**Dicaffeoylaltraric acid**

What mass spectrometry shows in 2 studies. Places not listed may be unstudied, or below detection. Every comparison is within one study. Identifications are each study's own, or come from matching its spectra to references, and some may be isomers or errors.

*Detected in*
- leaf (Espeletia spp.) | 1 study
- leaf (Smallanthus sonchifolius) | 1 study

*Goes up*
- 90 days vs 15 days after sprouting — leaves of field-grown Smallanthus sonchifolius (yacón) plants — 2.7x (n=3)